TG 16:0_18:1_20:1

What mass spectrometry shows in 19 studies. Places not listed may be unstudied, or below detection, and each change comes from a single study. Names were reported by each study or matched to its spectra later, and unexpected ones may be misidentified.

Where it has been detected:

liver (Mus musculus): 4 studies
shoot (Arabidopsis thaliana): 1 study
seed (Arabidopsis thaliana): 1 study
coelomic fluid (Azumapecten farreri): 1 study
NCI-H460 cells (Homo sapiens): 1 study
HepG2 cells (Homo sapiens): 1 study
PANC-1 cells (Homo sapiens): 1 study
SW1990 cells (Homo sapiens): 1 study
skin wound (Mus musculus): 1 study
blood plasma (Mus musculus): 1 study
heart (Mus musculus): 1 study
skin (Mus musculus): 1 study
hepatocytes (Mus musculus): 1 study
milk (Mus musculus): 1 study
retina (Mus musculus): 1 study
backfat (Sus scrofa): 1 study
liver (Sus scrofa): 1 study

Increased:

interscapular brown adipose tissue of mice; high-MUFA diet vs low-fat diet, both at room temperature: 2.8-fold (n=5)
shoots of 14-day-old Arabidopsis thaliana seedlings grown in vitro; 30 ng/ml tunicamycin vs 0.003% DMSO mock, ire1a ire1b double mutant: 2.6-fold (n=6)
shoots of 14-day-old Arabidopsis thaliana seedlings grown in vitro; 100 ng/ml tunicamycin vs 0.01% DMSO mock, ire1a ire1b double mutant: 9-fold (n=6)
shoots of 14-day-old Arabidopsis thaliana seedlings grown in vitro; ire1a ire1b double mutant vs wild type, both on 30 ng/ml tunicamycin: 4.8-fold (n=6)
shoots of 14-day-old Arabidopsis thaliana seedlings grown in vitro; ire1a ire1b double mutant vs wild type, both on 100 ng/ml tunicamycin: 13-fold (n=6)